# Fecal metabolites in healthy adults and in functional constipation before and after Spirulina (HILIC LC-MS, negative mode)

Adults with functional constipation, a chronic disorder of infrequent or difficult defecation without structural cause, gave stool samples before and after a course of Spirulina. Spirulina is the dried biomass of the cyanobacterium Arthrospira, taken as a dietary supplement. Healthy adults recruited over the same period gave single stool samples for comparison. Fecal extracts were profiled by untargeted HILIC LC-MS in negative ion mode.

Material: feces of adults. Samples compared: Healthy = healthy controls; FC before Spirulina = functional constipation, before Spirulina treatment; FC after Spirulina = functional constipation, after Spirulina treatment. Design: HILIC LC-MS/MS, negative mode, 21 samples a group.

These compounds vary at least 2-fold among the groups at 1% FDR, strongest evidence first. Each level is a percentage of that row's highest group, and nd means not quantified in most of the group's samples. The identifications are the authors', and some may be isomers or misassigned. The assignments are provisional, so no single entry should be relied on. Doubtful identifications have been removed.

| Molecule | Healthy | FC before Spirulina | FC after Spirulina |
| --- | --- | --- | --- |
| LPE 16:1 | 19 | 91 | 100 |
| N-Acetylleucine | 100 | 36 | 16 |
| 2-Hydroxyisocaproic acid | 100 | 13 | 17 |
| Orotic acid | 100 | 20 | 16 |
| Thymine | 100 | 20 | 19 |
| Alanine | 100 | 38 | 40 |
| N-Acetylmuramic acid | 100 | 29 | 26 |
| Uracil | 100 | 39 | 36 |
| N-Acetylphenylalanine | 100 | 57 | 27 |
| 2-Hydroxy-3-methylbutyric acid | 100 | 26 | 34 |
| N-Acetylneuraminic acid | 100 | 30 | 36 |
| Isoleucine | 100 | 45 | 37 |
| Valine | 100 | 50 | 34 |
| Indole-3-carboxaldehyde | 100 | 23 | 35 |
| Pseudouridine | 100 | 33 | 39 |
| Glu-Asp | 100 | 33 | 23 |
| Glycerophosphoethanolamine | 100 | 44 | 35 |
| Phenyllactic acid | 100 | 37 | 31 |
| Pyroglutamic acid | 100 | 44 | 37 |
| Xanthine | 100 | 39 | 30 |
| LPE 18:1 | 46 | 82 | 100 |

Most of the varying compounds are highest in the healthy controls, including free amino acids (alanine, valine, isoleucine), pyrimidine bases and the precursor orotic acid (uracil, thymine, orotic acid) and the bacterial cell-wall sugar N-acetylmuramic acid. Two lysophosphatidylethanolamines, LPE 16:1 and LPE 18:1, instead peak in patients after Spirulina. The patient samples are paired from the same people while the controls are different individuals, so differences in diet and medication between controls and patients may contribute.